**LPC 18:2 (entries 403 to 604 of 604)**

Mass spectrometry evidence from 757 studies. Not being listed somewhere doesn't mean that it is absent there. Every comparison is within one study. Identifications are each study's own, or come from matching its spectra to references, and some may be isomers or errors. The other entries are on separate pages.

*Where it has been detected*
callus (Rhododendron bailiense) | 1 study
bark (Salix integra) | 1 study
bark (Salix miyabeana) | 1 study
flower (Salix songarica) | 1 study
leaf (Salix songarica) | 1 study
bark (Salix × jiangsuensis) | 1 study
intestinal contents (Salmo salar) | 1 study
intestine (Seriola dumerili) | 1 study
midgut (Sesamia inferens) | 1 study
liver (Silurus meridionalis) | 1 study
intestinal contents (Siniperca chuatsi) | 1 study
fruit (Solanum lycopersicum) | 1 study
leaf (Solanum lycopersicum) | 1 study
shoot (Solanum tuberosum) | 1 study
leaf (Solanum tuberosum with Phytophthora infestans) | 1 study
seed (Sorghum bicolor) | 1 study
root (Sorghum bicolor) | 1 study
cecal content (Sus scrofa) | 1 study
cervix (Sus scrofa) | 1 study
endometrium (Sus scrofa) | 1 study
colon contents (Sus scrofa) | 1 study
backfat (Sus scrofa) | 1 study
abdominal subcutaneous adipose tissue (Sus scrofa) | 1 study
perivascular adipose tissue (Sus scrofa) | 1 study
bone marrow adipose tissue (Sus scrofa) | 1 study
mesenteric adipose tissue (Sus scrofa) | 1 study
epicardial adipose tissue (Sus scrofa) | 1 study
omental adipose tissue (Sus scrofa) | 1 study
subcutaneous adipose tissue (Sus scrofa) | 1 study
intermuscular adipose tissue (Sus scrofa) | 1 study
mammary adipose tissue (Sus scrofa) | 1 study
pericardial adipose tissue (Sus scrofa) | 1 study
perirenal adipose tissue (Sus scrofa) | 1 study
retroperitoneal adipose tissue (Sus scrofa) | 1 study
spleen-associated adipose tissue (Sus scrofa) | 1 study
sausage (Sus scrofa) | 1 study
longissimus dorsi muscle (Sus scrofa) | 1 study
heart (Sus scrofa) | 1 study
liver (Sus scrofa) | 1 study
ileum (Sus scrofa) | 1 study
pupa (Telenomus remus) | 1 study
larva (Tenebrio molitor) | 1 study
feces (Trachemys scripta elegans) | 1 study
anther (Triticum aestivum) | 1 study
anther (Triticum aestivum with Fusarium graminearum) | 1 study
seminal plasma (Tursiops truncatus) | 1 study
blubber (Tursiops truncatus) | 1 study
mycelium (Verticillium dahliae) | 1 study
seed (Vicia faba) | 1 study
flower (Vitex negundo) | 1 study
stem (Vitex negundo) | 1 study
leaf (Vitex negundo) | 1 study
cane (Vitis vinifera) | 1 study
leaf (Vitis vinifera) | 1 study
berry (Vitis vinifera) | 1 study
soil (microbial community) | 1 study
fermented mung bean sour liquid (microbial community with Vigna radiata) | 1 study
rhizosphere soil (microbial community with Zea mays) | 1 study
rhizosphere soil (microbial community with Carthamus tinctorius) | 1 study
compost (microbial community with Agaricus bisporus) | 1 study
rhizosphere (microbial community with Nicotiana tabacum) | 1 study
fermented vegetable (microbial community with Brassica napus with Allium chrysanthum) | 1 study
supragingival dental plaque (microbial community with Homo sapiens) | 1 study
stinky tofu brine (microbial community with Glycine max) | 1 study

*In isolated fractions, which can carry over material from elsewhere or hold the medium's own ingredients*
cultured cells, culture medium (Acinetobacter lwoffii) | 1 study
root apoplastic fluid, culture medium (Brassica rapa with Pseudomonas sp.) | 1 study
root exudates (Brassica rapa) | 1 study
retina, photoreceptor outer segments (Danio rerio) | 1 study
flight muscle, mitochondria (Drosophila melanogaster) | 1 study
fruit, extracellular vesicles (Hippophae rhamnoides) | 1 study
Huh7 cells, Golgi apparatus (Homo sapiens) | 1 study
PANC-1 cells, culture medium (Homo sapiens) | 1 study
Ect1/E6E7 cells, culture medium (Homo sapiens) | 1 study
Ect1/E6E7 cells, culture medium (Homo sapiens with Acinetobacter lwoffii) | 1 study
urine, extracellular vesicles (Homo sapiens) | 1 study
glioblastoma stem cells, culture medium (Homo sapiens) | 1 study
glioblastoma stem cells, culture medium (Homo sapiens with Rattus norvegicus) | 1 study
adipocytes, culture medium (Homo sapiens) | 1 study
U251 cells, Golgi apparatus (Homo sapiens) | 1 study
U251 cells, endoplasmic reticulum (Homo sapiens) | 1 study
brain, Golgi apparatus (Homo sapiens) | 1 study
leaf surface, surface exudates (Lactuca sativa with Escherichia coli) | 1 study
bone marrow, blood plasma (Macaca mulatta with Plasmodium knowlesi) | 1 study
hepatocytes, lipid droplets (Mus musculus) | 1 study
root, root exudates (Musa acuminata) | 1 study
root, root exudate (Prunus persica) | 1 study
brain organoids, culture medium (Rattus norvegicus) | 1 study
hepatocytes, culture medium (Rattus norvegicus) | 1 study

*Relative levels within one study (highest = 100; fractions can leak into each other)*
Capsicum annuum: seed 100, placenta 11, fruit stalk 9, calyx 5, down to pericarp 4
Capsicum annuum: seed 100, fruit stalk 10, placenta 8, calyx 6, down to pericarp 5
Vitex negundo: leaf 100, flower 62, stem 35
Camellia lanceoleosa: root 100, stem 49, seed kernel 47, flower 28, down to leaf 10

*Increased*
anthers of wheat (Triticum aestivum) | Zadoks stage 65 vs stage 60 | 1.8x (n=6)
citrate blood plasma from adults | critical vs non-critical COVID-19 | 1.8x (n=18)
EDTA blood plasma of adults | 6-month convalescence vs acute COVID-19 | 1.8x (n=117)
blood serum of mice | ketogenic diet vs control purified diet, at baseline (0 h) | 1.6x (n=5)
blood serum of Sprague Dawley rats | doxorubicin-induced heart failure vs healthy control | 2.1x (n=8)
blood serum of Holstein dairy cattle | heifers vs growing heifers, both under normal conditions | 1.7x (n=6)
brain (without cerebellum and brainstem) of adult male C57BL/6J mice | chronic alcohol feeding (8 weeks) vs pair-fed ethanol-free diet | 1.9x (n=6)
bulbils of field-grown Tiegun yam (Dioscorea polystachya) | expansion stage (115 days) vs initiation stage (70 days) | 2.3x (n=6)
colon tissue of mice | pre-IBD (high-fat diet plus antibiotics) vs healthy control | 1.6x (n=6)
cells of the halotolerant microalga Chlorella sp. AMC-2 grown in synthetic aquaculture wastewater with 100 µg/L norfloxacin | 15 ppt vs 1 ppt salinity, both with 100 µg/L norfloxacin | 3x (n=3)
duodenal contents of male C57BL/6 mice | 30% alcohol (8 weeks) vs no alcohol | 2.8x (n=6)
embryos of developing Juglans mandshurica fruit | 50 vs 30 days after pollination | 8.6x (n=3)
embryos of developing Juglans mandshurica fruit | 70 vs 30 days after pollination | 3.5x (n=3)
feces of C57BL/6J mice | DSS-induced colitis vs control | 5.5x (n=5)
feces of C57BL/6J mice | Fu brick tea polysaccharides vs untreated, both with DSS-induced colitis | 2.3x (n=5)
feces of mice | antibiotic treatment vs none, both PRV-infected (2 dpi) | 2.1x (n=4)
feces of female C57BL/6J mice | antibiotic treatment vs untreated | 3.2x (n=8)
mung bean sour liquid, a traditionally fermented food | 12 h vs 1 h of fermentation | 1.7x (n=6)
groats of field-grown oat (Avena sativa) cultivars Balado, Gerald, Mascani and Tardis | 250 vs 0 kg N/ha applied nitrogen, ADAS Rosemaund 2014 | 2.8x (n=7)
groats of field-grown oat (Avena sativa) cultivars Balado, Gerald, Mascani and Tardis | 280 vs 0 kg N/ha applied nitrogen, ADAS Rosemaund 2015 | 1.9x (n=11)
groats of field-grown oat (Avena sativa) cultivars Balado, Gerald, Mascani and Tardis | 200 vs 0 kg N/ha applied nitrogen, Lydbury North 2014 | 2.5x (n=12)
dehusked grain of Hassawi red rice (Oryza sativa) | multiplex Hd2/Hd4/Hd5/GS3/GN1a/Sd1 mutant vs wild type | 1.6x (n=3)
haemolymph of adult Bombus terrestris worker bees | Lactobacillus apis supplementation (9 days) vs unsupplemented | 3.4x (n=6)
hippocampus of male C57BL/6J mice | chronic unpredictable mild stress (4 weeks) vs unstressed control | 1.7x (n=6)
intestinal contents of largemouth bass (Micropterus salmoides) | high-fat diet vs control diet | 3.5x (n=6)
leaves of Populus deltoides 'Shalinyang' poplar trees | Asian longhorned beetle adult feeding (48 h) vs no beetles | 6.7x (n=3)
leaves of 5-6-week-old Arabidopsis thaliana plants | ino80 mutant vs wild type, 12 h after Botrytis cinerea inoculation | 1.6x (n=6)
surface-sterilized leaves of field-grown Camellia sinensis (cultivar Zhuyeqi) tea plants | post-herbivory (6 weeks after leaf beetle feeding) vs no herbivory | 1.8x (n=3)
leaves of Zea mays B73 seedlings | 48 h re-watering vs 96 h PEG-6000 osmotic stress | 2.1x (n=3)
leaves of 2-month-old greenhouse-grown Amaranthus caudatus plants | cultivar Emerald Tassels vs Coral Fountain | 1.5x (n=3)
leaves of potato (Solanum tuberosum) plantlets | P. infestans 96 hpi vs before inoculation, susceptible cultivar Favorita | 2.7x (n=6)
leaves of 5-week-old Arabidopsis thaliana plants (Col-0 background) | P. syringae DC3000 vs mock (72 h), med16 mutant | 3.9x (n=4)
leaves of 5-week-old Arabidopsis thaliana plants (Col-0 background) | P. syringae DC3000 vs mock (72 h), med18 mutant | 2.2x (n=4)
leaves of 5-week-old Arabidopsis thaliana plants (Col-0 background) | P. syringae DC3000 vs mock (72 h), cdk8 mutant | 3.1x (n=4)
leaves of 5-week-old Arabidopsis thaliana plants (Col-0 background) | med16 mutant vs wild type, both 72 h after P. syringae infection | 4.4x (n=4); this study has 2 more such comparisons
leaves of Glycine max plants at 85 days | high-protein low-oil substitution line vs Suinong14 | 2.6x (n=5)
immortalized mouse small intestinal epithelial (MSIE) cells | 2 mM butyrate (2 days) vs untreated | 1.7x (n=4)
cultured Leishmania donovani promastigotes (stationary phase) cloned from clinical isolates | ISC1 strains vs Core Group strains | 2.4x (n=4)
dorsolateral prostate lobes of 24-week-old FVB mice | Hi-MYC vs wild type, both on control diet | 4.2x (n=6)
dorsolateral prostate lobes of 24-week-old FVB mice | Hi-MYC vs wild type, both on high-fat diet | 7.4x (n=6)
rhizosphere soil of flowering safflower (Carthamus tinctorius) in field plots in Yunnan | apple orchard intercropping at Lijiang vs soybean–safflower rotation at Chenghai | 4x (n=6)
root graft interface of Prunus mume 'Longyan' grafted plants | Prunus mume rootstock vs Prunus persica rootstock | 3.3x (n=6)
roots of alfalfa (Medicago sativa) seedlings | 1 d rewatering after drought vs drought, cultivar Ganon 3 | 3.2x (n=6)
roots of alfalfa (Medicago sativa) seedlings | 1 d rewatering after drought vs drought, cultivar WL168 | 6.8x (n=6)
roots of alfalfa (Medicago sativa) seedlings | 5 d rewatering after drought vs drought, cultivar WL168 | 4.5x (n=6)
leaf rosettes of soil-grown Arabidopsis thaliana Columbia plants | high light vs control light, 24 h | 2x (n=3)
leaf rosettes of soil-grown Arabidopsis thaliana Columbia plants | high light vs control light, 48 h | 2.9x (n=3)
mature grains of Amaranthus cruentus | cultivar Hopi Red Dye vs Golden Giant | 2.3x (n=3)
whole 11-day-old Arabidopsis thaliana seedlings grown on agar plates | ahp2,3,5 triple mutant vs wild type, both 200 mM NaCl for 24 h | 2.2x (n=5)
whole 11-day-old Arabidopsis thaliana seedlings grown on agar plates | arr1,10,12 triple mutant vs wild type, both 200 mM NaCl for 24 h | 2.9x (n=5)
skin of female Yulin black duck embryos | embryonic day 21 vs embryonic day 15 | 2.2x (n=6)
tubers of 'Tiegun' yam (Dioscorea polystachya) | 120 vs 90 days after planting | 3.4x (n=6)
tubers of 'Tiegun' yam (Dioscorea polystachya) | 150 vs 90 days after planting | 4.1x (n=6)
tubers of 'Tiegun' yam (Dioscorea polystachya) | 180 vs 90 days after planting | 12x (n=6)
bodies (thorax and abdomen) of adult male Drosophila melanogaster (w1118CS) | high sugar diet (7 days) vs control diet, both fasted | 1.6x (n=5)

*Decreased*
cisplatin-resistant human A2780/DDP ovarian cancer cells | cisplatin (10 µM, 24 h) vs control | 3x (n=3)
human A549 lung adenocarcinoma cells | influenza A H1N1 (WSN) infection vs mock | 2x (n=6)
anthers of Triticum aestivum plants at flowering | Fusarium graminearum co-culture 24 h vs 0 h | 13x (n=3)
blood plasma of 40-week-old rats | spontaneously hypertensive rats vs Wistar-Kyoto rats | 1.5x (n=6)
EDTA blood plasma of adults | acute COVID-19 (at hospital admission) vs healthy controls | 2.1x (n=28)
blood plasma of rhesus macaques (Macaca mulatta) infected with Plasmodium knowlesi sporozoites | necropsy vs time point 1 of Plasmodium knowlesi infection | 5.7x (n=4)
blood serum of BALB/c mice | co-housed with pet store mice (4 weeks) vs specific pathogen-free, BALB/c | 1.5x (n=6)
blood serum of Sprague Dawley rats | high-dose shengxian decoction vs untreated, both with doxorubicin-induced heart failure | 2.5x (n=8)
serum of adult COVID-19 patients without major comorbidities | fatal vs asymptomatic COVID-19 | 2.2x (n=16)
serum of hospitalized COVID-19 patients | moderate vs mild COVID-19 | 1.7x (n=16)
brain hemisphere of postnatal day 1 C57BL/6J mice | Hpdl knockout vs wild type | 1.6x (n=5)
bulbils of field-grown Tiegun yam (Dioscorea polystachya) | maturation stage (about 175-180 days) vs expansion stage (115 days) | 1.5x (n=6)
mouse C2C12 cells | Scd1 knockout vs wild type, both differentiated with 10 µM oleic acid | 1.8x (n=3)
brain heart infusion broth culture medium of Fusobacterium mortiferum ATCC 25557 | broth after Fusobacterium mortiferum growth vs uninoculated broth | 11x (n=4)
stool of human infants vs stool of postpartum mothers | infants vs their mothers, 3 months postpartum | 1.9x (n=41)
feces of mice | cefoperazone in drinking water vs clean water | 2x (n=5)
feces of male C57BL/6N mice | 1% mucin in drinking water (1 month) vs normal water | 1.8x (n=5)
feces of mice | fecal microbiota transplantation vs none after antibiotics, both PRV-infected (2 dpi) | 2.5x (n=4)
feces of mice | high-fat diet vs control diet | 2.4x (n=3)
Huang Suan fermented vegetable made from young rapeseed pods and Allium chrysanthum | fermentation day 5 vs day 0 | 2x (n=3)
Huang Suan fermented vegetable made from young rapeseed pods and Allium chrysanthum | fermentation day 20 vs day 0 | 3x (n=3)
fruit of cultivated strawberry (Fragaria x ananassa 'Benihoppe') | white vs full red stage, FaCMT3 mutant fruit | 2.4x (n=6)
mature unmilled grains of Asian rice (Oryza sativa) varieties | black rice varieties vs brown rice varieties | 2.8x (n=4)
mature unmilled grains of Asian rice (Oryza sativa) varieties | black rice varieties vs red rice varieties | 1.8x (n=24)
hearts of 15-week-old male FVB mice | ERRα knockout vs wild type | 2.2x (n=8)
hearts of 15-week-old male FVB mice | ErbB2 knock-in plus ERRα knockout vs wild type | 2.5x (n=8)
hearts of 15-week-old male FVB mice | ErbB2 knock-in plus ERRα knockout vs ErbB2 knock-in alone | 2.3x (n=8)
human Hep-G2 hepatoblastoma cells | FCCP (2 h) vs DMSO vehicle | 1.6x (n=4)
human Hep-G2 hepatoblastoma cells | simvastatin (2 h) vs DMSO vehicle | 1.9x (n=4)
kidneys of 8-month-old female C57BL/6J mice | high-fat diet vs normal control chow | 2x (n=3)
rosette leaves of four-week-old Arabidopsis thaliana plants | P. syringae infection 12 h vs 0 h, Col-0 | 6.1x (n=6)
leaves of Zea mays B73 seedlings | PEG-6000 osmotic stress (96 h) vs before treatment | 1.6x (n=3)
leaves of Salix songarica | Wusu vs Shihezi origin | 4.9x (n=3)
liver of adult male C57BL/6J mice | high-fat diet vs standard diet, wild type | 2.7x (n=5)
pancreatic tissue from patients with pancreatic ductal adenocarcinoma | PDAC tumor vs non-tumor pancreatic tissue | 3.1x (n=33)
roots of Nicotiana tabacum plants grown in rhizoboxes | chemical plus bio-organic fertilizer vs chemical fertilizer alone | 1.7x (n=3)
roots of Cucurbita pepo cv. Xinhu 105 seedlings | hydrogen-rich water vs water, both with 200 mM NaCl (1 day) | 1.7x (n=3)
roots of alfalfa (Medicago sativa) seedlings | 7 d drought vs well watered, cultivar Ganon 3 | 2.3x (n=6)
roots of alfalfa (Medicago sativa) seedlings | 7 d drought vs well watered, cultivar WL168 | 7.9x (n=6)
developing grains of Sorghum bicolor 32 days after flowering | glutinous cultivar GJH1 vs non-glutinous cultivar BTx623 | 4.7x (n=3)
Changsha stinky tofu fermentation brine | 15 days vs 0 days of fermentation | 14x (n=6)
Changsha stinky tofu fermentation brine | 30 days vs 0 days of fermentation | 8.1x (n=6)
Changsha stinky tofu fermentation brine | 45 days vs 0 days of fermentation | 8.9x (n=6)
Changsha stinky tofu fermentation brine | 60 days vs 0 days of fermentation | 40x (n=6)
visceral white adipose tissue of adult male C57BL/6J mice | high-fat diet vs standard diet, wild type | 1.7x (n=5)

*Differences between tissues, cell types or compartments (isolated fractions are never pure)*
Mus musculus | colonic vs duodenal contents, control mice | 13x lower (n=6)
Vitex negundo | flower vs stem | 1.7x higher (n=3)
Camellia lanceoleosa | flower vs leaf | 2.9x higher (n=3)
Capsicum annuum | stipe vs calyx | 2x higher (n=3)
Capsicum annuum | placenta vs pericarp | 2.8x higher (n=3)
Camellia lanceoleosa | root vs leaf | 9.9x higher (n=3)
Capsicum annuum | seed vs pericarp | 24x higher (n=3)
Camellia lanceoleosa | seed kernel vs seed coat | 3.7x higher (n=3)
Vitex negundo | stem vs leaf | 2.5x lower (n=3)
Camellia lanceoleosa | stem vs leaf | 4.5x higher (n=3)